# Small molecules in serum from healthy adults, untargeted negative-mode LC-MS

Serum was collected from healthy adult volunteers who served as the control group in a study of hyperuricemia, gout and gout with uric acid kidney stones. Participants had taken no uric acid-lowering drugs in the previous three months. Serum was extracted with methanol and analysed by reversed-phase liquid chromatography with high-resolution mass spectrometry in negative ionization mode.

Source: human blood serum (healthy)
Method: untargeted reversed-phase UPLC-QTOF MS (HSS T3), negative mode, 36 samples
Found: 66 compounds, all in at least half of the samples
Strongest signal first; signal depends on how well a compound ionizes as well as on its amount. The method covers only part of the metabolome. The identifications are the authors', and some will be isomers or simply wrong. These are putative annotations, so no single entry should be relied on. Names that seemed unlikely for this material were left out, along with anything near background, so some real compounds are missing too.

PC 16:0_20:4
FA 20:3
Tryptophan
FA 20:2
LPE 22:6
PE P-18:0/22:6
p-Cresol sulfate
Bilirubin
Heptadecanoic acid
Sulfate
Epiandrosterone sulfate
Palmitic acid
PI 18:0_20:3
FA 20:4
Lignoceric acid
S1P
Capric acid
Cer 18:1;O2/16:0
PC 16:0_20:3
PC 18:1_18:2
LPC 16:0
FA 24:1
Phytanic acid
LPC 20:3
Behenic acid
FA 14:1
Tricosanoic acid
LPC 17:0
LPC 20:5
PC 16:0_18:1
Lauric acid
Glycochenodeoxycholic acid
SM 18:1;O2/16:0
Pyroglutamic acid
MG 18:1
Ketoleucine
Sulfolithocholylglycine
Cer 18:1;O2/18:0
Biliverdin
LPC 18:0
LPC 18:2
Cholesterol sulfate
MG 18:2
LPC 22:5
LPC 16:1
2-Hydroxybutyric acid
13-HODE
Chenodeoxycholic acid
LPC 18:1
Aspartic acid
LPC 14:0
Cortisol
3-Hydroxydodecanoic acid
Catechol sulfate
Creatinine
9,10-DiHOME
Leu-Leu
4-Vinylphenol sulfate
2-Hydroxyvaleric acid
12,13-DiHOME
2-Aminobutyric acid
Uridine
Malic acid
Leu-Phe
2-Oxobutanoic acid
4-Pyridoxic acid

Free fatty acids, lysophosphatidylcholines and diacyl phospholipids make up much of the list, alongside tryptophan, bilirubin and biliverdin. The gut microbial product p-cresol sulfate and the steroid conjugate epiandrosterone sulfate also rank high. Negative-mode signal depends strongly on how readily each compound ionizes, so ranks are not a direct guide to relative amounts.